Negative-mode metabolites of Agaricus bisporus compost at the end of spawn run

Commercial button-mushroom compost colonized by Agaricus bisporus strain A15 was sampled at the end of the tunnel spawn run, before any nutrient supplement was added. Compost is a mixed material of partly degraded straw and manure, holding the fungal mycelium together with bacteria and other microbes, so its metabolites come from all of these and from plant residues. Extracts were surveyed by untargeted reversed-phase liquid chromatography–mass spectrometry in negative ion mode.

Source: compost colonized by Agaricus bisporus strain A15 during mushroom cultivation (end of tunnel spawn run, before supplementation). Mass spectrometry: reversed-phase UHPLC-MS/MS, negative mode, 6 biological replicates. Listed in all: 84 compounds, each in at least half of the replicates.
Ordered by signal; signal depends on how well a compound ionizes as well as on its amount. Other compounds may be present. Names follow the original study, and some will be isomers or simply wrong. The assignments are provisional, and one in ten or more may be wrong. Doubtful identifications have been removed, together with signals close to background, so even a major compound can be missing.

1. Mannitol
2. Trehalose
3. 4-Hydroxybenzaldehyde
4. Vanillin
5. Uridine
6. 2-Oxoadipic acid
7. Syringic acid
8. Palmitic acid
9. Arabinose
10. Adenine
11. Phenylpyruvic acid
12. Glutamine
13. Malic acid
14. 2-Oxoglutaric acid
15. Gluconic acid
16. LPG 16:0
17. 9-HODE
18. Fumaric acid
19. Orotic acid
20. UDP-N-acetylglucosamine
21. Glyceric acid
22. 3-Hydroxy-3-methylglutaric acid
23. 2-Isopropylmalic acid
24. Glucose
25. Pantothenic acid
26. UMP
27. Phosphoenolpyruvic acid
28. Adipic acid
29. 4-Hydroxybenzoic acid
30. 4-Hydroxyphenylpyruvic acid
31. N-Acetylglucosamine
32. Citric acid
33. 3-Hydroxyanthranilic acid
34. cis-Aconitic acid
35. Xanthine
36. Salicylic acid
37. LPE 18:2
38. N-Acetylalanine
39. Stearic acid
40. N-Acetylglutamic acid
41. 2-Aminoadipic acid
42. 2-Hydroxyglutaric acid
43. AMP
44. Mevalonic acid
45. LPC 18:2
46. LPI 18:2
47. Thymidine
48. Ergothioneine
49. Isocitric acid
50. LPE 18:1
51. Asparagine
52. Mannose 6-phosphate
53. N-Acetylglucosamine 1-phosphate
54. UDP-galactose
55. Aspartic acid
56. LPA 16:0
57. Allantoin
58. 2-Hydroxyisocaproic acid
59. LPC 18:0
60. N-Acetylornithine
61. LPC 18:1
62. Carbamoylaspartic acid
63. LPA 18:0
64. Pentadecanoic acid
65. dTMP
66. Glutamic acid
67. LPC 16:0
68. Hypoxanthine
69. NMN
70. LPA 18:2
71. Deoxycytidine
72. LPE 16:0
73. Quinic acid
74. GMP
75. LPA 18:1
76. Xylitol
77. Glutathione disulfide
78. LPI 16:0
79. Riboflavin
80. LPE 18:0
81. NAD+
82. LPI 18:1
83. Methionine
84. Uric acid

Mannitol leads the list by signal, with trehalose second; both are major carbohydrates of Agaricus mycelium. Several phenolics typical of lignin breakdown rank high, including 4-hydroxybenzaldehyde, vanillin and syringic acid, which fits a straw-based substrate. Because compost is a microbial community, compounds cannot be assigned to the mushroom alone. The six replicates were divided from one pooled compost sample, so they reflect analytical and subsampling variation rather than independent biological variation.